**Lidocaine**

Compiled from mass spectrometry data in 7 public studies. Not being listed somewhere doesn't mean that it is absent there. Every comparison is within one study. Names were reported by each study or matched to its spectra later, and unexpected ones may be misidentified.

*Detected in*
blood plasma (Homo sapiens) [2 studies]
carotid atherosclerotic plaque (Homo sapiens) [1 study]
meconium (Homo sapiens) [1 study]
liver (Homo sapiens) [1 study]
pancreas (Homo sapiens) [1 study]
heart (Sus scrofa) [1 study]